# Wax ester composition after 24 h of hypoxia in late-log wild-type Euglena gracilis

Wax ester fermentation in Euglena gracilis turns the storage glucan paramylon into wax esters under oxygen limitation. Wild-type Z strain cells from 4-day late-log cultures were kept hypoxic for 24 hours by halting agitation and compared with aerated cultures of the same age. The lipophilic fraction was profiled by gas chromatography-mass spectrometry, and wax esters are named by the combined carbon number of their two chains.

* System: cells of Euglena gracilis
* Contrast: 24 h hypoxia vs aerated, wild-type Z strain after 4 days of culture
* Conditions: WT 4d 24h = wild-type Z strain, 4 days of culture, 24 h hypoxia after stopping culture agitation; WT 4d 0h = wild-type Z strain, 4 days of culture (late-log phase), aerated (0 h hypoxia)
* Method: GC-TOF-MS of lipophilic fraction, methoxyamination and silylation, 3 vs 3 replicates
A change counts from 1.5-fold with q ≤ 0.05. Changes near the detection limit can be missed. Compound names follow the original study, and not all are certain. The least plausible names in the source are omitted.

Of 13 compounds tested, 3 were higher and 4 lower in “WT 4d 24h” than in “WT 4d 0h”.

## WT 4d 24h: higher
* WE 27:0	3.1x, 3/3 agree
* WE 24:0	1.9x, 3/3 agree
* WE 29:0	1.6x, 3/3 agree

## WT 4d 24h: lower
* WE 34:0	60x, 3/3 agree
* WE 33:0	34x, 3/3 agree
* WE 23:0	7.9x, 3/3 agree
* WE 22:0	5.8x, 3/3 agree

Odd-chain WE 27:0 and 29:0 and even-chain WE 24:0 rise in relative level, while WE 22:0, 23:0, 33:0 and 34:0 fall. These are relative levels within a growing wax ester pool, so decreases may reflect dilution.